Galactinol

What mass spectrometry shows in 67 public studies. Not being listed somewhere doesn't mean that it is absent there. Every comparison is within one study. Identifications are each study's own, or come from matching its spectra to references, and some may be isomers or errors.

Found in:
• root (Arabidopsis thaliana)	4 studies
• leaf (Arabidopsis thaliana)	3 studies
• leaf (Nicotiana tabacum)	3 studies
• shoot (Arabidopsis thaliana)	2 studies
• seed (Arabidopsis thaliana)	2 studies
• shoot (Lotus japonicus)	2 studies
• tuber (Solanum tuberosum)	2 studies
• leaf (Agave americana)	1 study
• leaf (Amaranthus caudatus)	1 study
• seed (Amaranthus caudatus)	1 study
• leaf (Amaranthus cruentus)	1 study
• seed (Amaranthus cruentus)	1 study
• leaf (Amaranthus hypochondriacus)	1 study
• seed (Amaranthus hypochondriacus)	1 study
• cultured cells (Amphidinium sp.)	1 study
• seedling (Arabidopsis thaliana)	1 study
• cell suspension culture (Arabidopsis thaliana)	1 study
• aerial parts (Arabidopsis thaliana)	1 study
• leaf (Avena sativa)	1 study
• taproot (Beta vulgaris)	1 study
• leaf (Bougainvillea spectabilis)	1 study
• mesophyll cells (Brassica napus)	1 study
• leaf (Camellia sinensis)	1 study
• shoot apical meristem (Carica papaya)	1 study
• pistil (Clematis)	1 study
• root (Cucurbita pepo)	1 study
• root (Glycine max)	1 study
• tempeh (Glycine max with Rhizopus sp.)	1 study
• leaf (Glycine soja)	1 study
• root (Glycine soja)	1 study
• leaf (Hordeum vulgare)	1 study
• leaf (Kandelia obovata)	1 study
• leaf (Lolium perenne)	1 study
• shoot (Lotus burttii)	1 study
• shoot (Lotus corniculatus)	1 study
• shoot (Lotus creticus)	1 study
• shoot (Lotus filicaulis)	1 study
• shoot (Lotus tenuis)	1 study
• shoot (Lotus uliginosus)	1 study
• bud (Lycium barbarum)	1 study
• root (Medicago sativa)	1 study
• seed (Medicago truncatula)	1 study
• colon contents (Mus musculus)	1 study
• leaf (Nicotiana tabacum with Enterobacter hormaechei)	1 study
• root (Nicotiana tabacum)	1 study
• seed (Oryza sativa)	1 study
• seedling shoot (Oryza sativa)	1 study
• leaf (Osmanthus fragrans)	1 study
• fibrous root (Panax notoginseng)	1 study
• rhizome (Paris fargesii)	1 study
• rhizome (Paris forrestii)	1 study
• rhizome (Paris polyphylla)	1 study
• rhizome (Paris polyphylla var. yunnanensis)	1 study
• leaf (Pisum sativum)	1 study
• phloem (Populus tremula)	1 study
• cambium (Populus tremula)	1 study
• expanding xylem (Populus tremula)	1 study
• mature xylem (Populus tremula)	1 study
• root (Populus tremula × Populus tremuloides)	1 study
• root (Populus x canescens)	1 study
• root (Populus x canescens with Paxillus involutus)	1 study
• cultured cells (Prymnesium sp.)	1 study
• ovary (Solanum lycopersicum)	1 study
• leaf (Solanum tuberosum)	1 study
• grain flour (Triticum aestivum)	1 study
• cane (Vitis vinifera)	1 study
• leaf (Vitis vinifera)	1 study
• leaf (Zea mays)	1 study
• grassland soil (microbial community)	1 study
• pasture forage (microbial community)	1 study
• rhizosphere soil (microbial community with Glycine max)	1 study

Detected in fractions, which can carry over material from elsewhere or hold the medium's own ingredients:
• leaf surface, surface wash (Arabidopsis thaliana)	1 study
• leaf, apoplast (Hordeum vulgare)	1 study
• leaf, apoplast (Hordeum vulgare with Xanthomonas translucens)	1 study
• feces, supernatant (Mus musculus)	1 study

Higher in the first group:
• 50 vs 30 days after pollination [embryos of developing Juglans mandshurica fruit]: 1.5x (n=3)
• ecotype GS2 vs ecotype GS1, both with normal potassium [leaves of wild soybean (Glycine soja) seedlings]: 1.6x (n=4)
• PEG-6000 osmotic stress (48 h) vs before treatment [leaves of Zea mays B73 seedlings]: 1.9x (n=3)
• PEG-6000 osmotic stress (96 h) vs before treatment [leaves of Zea mays B73 seedlings]: 2x (n=3)
• stepwise salt acclimation to 75 mM NaCl vs no salt [rosette leaves of soil-grown Arabidopsis thaliana Col-0 plants]: 2.7x (n=6)
• esca scorched leaves vs healthy vines [leaves of field-grown Vitis vinifera 'Malvasia Fina' vines]: 2.2x (n=6)
• esca scorched vs chlorotic leaves [leaves of field-grown Vitis vinifera 'Malvasia Fina' vines]: 2x (n=6)
• stepwise NaCl to 25 mM vs no added salt [rosette leaves of soil-grown Arabidopsis thaliana Col-0 plants]: 2.8x (n=5)
• stepwise NaCl to 50 mM vs no added salt [rosette leaves of soil-grown Arabidopsis thaliana Col-0 plants]: 3.4x (n=5)
• stepwise acclimation to 25 mM NaCl vs no added salt [rosette leaves of soil-grown Arabidopsis thaliana Col-0 plants]: 2.4x (n=6)
• stepwise acclimation to 50 mM NaCl vs no added salt [rosette leaves of soil-grown Arabidopsis thaliana Col-0 plants]: 4.6x (n=6)
• stepwise acclimation to 75 mM NaCl vs no added salt [rosette leaves of soil-grown Arabidopsis thaliana Col-0 plants]: 5x (n=6)
• 200 mM NaCl vs water (1 day) [roots of Cucurbita pepo cv. Xinhu 105 seedlings]: 4.4x (n=3)
• prolonged 150 mM NaCl vs water, wild type [roots of potted hybrid aspen (Populus tremula × P. tremuloides) plants]: 2.4x (n=3)
• prolonged 150 mM NaCl vs water, lhy-10 RNAi line [roots of potted hybrid aspen (Populus tremula × P. tremuloides) plants]: 3.8x (n=4)
• prolonged 150 mM NaCl vs water, prr7-5 RNAi line [roots of potted hybrid aspen (Populus tremula × P. tremuloides) plants]: 5.7x (n=4)
• ahp2,3,5 triple mutant vs wild type, both 200 mM NaCl for 24 h [whole 11-day-old Arabidopsis thaliana seedlings grown on agar plates]: 2.1x (n=3)
• arr1,10,12 triple mutant vs wild type, both 200 mM NaCl for 24 h [whole 11-day-old Arabidopsis thaliana seedlings grown on agar plates]: 2.2x (n=3)
• NaCl up to 150 mM vs no added salt [shoots of Lotus japonicus Gifu B129 plants]: 2x (n=6)
• gradual NaCl stress up to 150 mM vs control [shoots of Lotus filicaulis plants]: 1.8x (n=6)
• gradual NaCl up to 150 mM vs no added salt [shoots of Lotus filicaulis plants]: 1.8x (n=6)
• late-maturing CE3027 vs early-maturing CE3130, both not grafted [tubers of greenhouse-grown diploid potato lines]: 17x (n=5)
• CE3027 scion vs CE3130 scion, both on CE3130 rootstock [tubers of greenhouse-grown diploid potato lines]: 25x (n=5)

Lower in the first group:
• pollinated vs unpollinated, 2 days after anthesis, wild type [ovaries of Solanum lycopersicum cv. Micro-Tom plants]: 2.8x (n=6)
• pollinated vs unpollinated, 4 days after anthesis, wild type [ovaries of Solanum lycopersicum cv. Micro-Tom plants]: 6.3x (n=6)
• procera mutant vs wild type, at anthesis [ovaries of Solanum lycopersicum cv. Micro-Tom plants]: 1.9x (n=6)
• procera mutant vs wild type, unpollinated, 2 days after anthesis [ovaries of Solanum lycopersicum cv. Micro-Tom plants]: 6.8x (n=6)
• procera mutant vs wild type, unpollinated, 4 days after anthesis [ovaries of Solanum lycopersicum cv. Micro-Tom plants]: 6.6x (n=6)
• chemical plus bio-organic fertilizer vs chemical fertilizer alone [roots of Nicotiana tabacum plants grown in rhizoboxes]: 1.6x (n=3)
• chemical plus organic fertilizer vs chemical fertilizer alone [roots of Nicotiana tabacum plants grown in rhizoboxes]: 1.6x (n=3)
• Paxillus involutus inoculation vs non-inoculated, both under 0.75 mM Pb(NO3)2 [roots of Populus x canescens microcuttings grown in vitro on agar]: 3.7x (n=3)
• 42 vs 28 days after flowering, cultivar Nipponbare [developing grains of field-grown rice (Oryza sativa)]: 1.6x (n=4)
• 42 vs 28 days after flowering, cultivar Qingfengai [developing grains of field-grown rice (Oryza sativa)]: 1.8x (n=4)
• 14 vs 7 days after flowering, cultivar 9311 [developing grains of field-grown rice (Oryza sativa)]: 3.1x (n=4)
• 200 mM NaCl (24 h) vs no NaCl, wild type [whole 11-day-old Arabidopsis thaliana seedlings grown on agar plates]: 1.6x (n=3)
• NaCl up to 150 mM vs no added salt [shoots of Lotus corniculatus var. San Gabriel plants]: 1.8x (n=6)
• NaCl up to 150 mM vs no added salt [shoots of Lotus uliginosus var. LE G27 plants]: 1.8x (n=6)
• gradual NaCl stress up to 150 mM vs control [shoots of Lotus corniculatus var. San Gabriel plants]: 1.9x (n=6)
• gradual NaCl stress up to 150 mM vs control [shoots of Lotus uliginosus var. LE G27 plants]: 1.8x (n=6)
• gradual NaCl up to 150 mM vs no added salt [shoots of Lotus uliginosus LE G27 plants]: 2.5x (n=5)
• 50 mM NaCl from germination vs no salt [shoots of 28-day-old soil-grown Lotus japonicus Gifu plants]: 1.8x (n=7)
• 75 mM NaCl from germination vs no salt [shoots of 28-day-old soil-grown Lotus japonicus Gifu plants]: 2.1x (n=5)
• storage at 12 °C vs 5 °C, both for 40 d [taproots of greenhouse-grown sugarbeet (Beta vulgaris) plants]: 2.6x (n=6)
• CE3130 scion vs CE3027 scion, both on CE3027 rootstock [tubers of greenhouse-grown diploid potato lines]: 14x (n=5)

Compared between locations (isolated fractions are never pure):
• expanding xylem vs cambium [tangential cryosections of the stem wood-forming zone of mature Populus tremula trees]: 1.6x higher (n=5)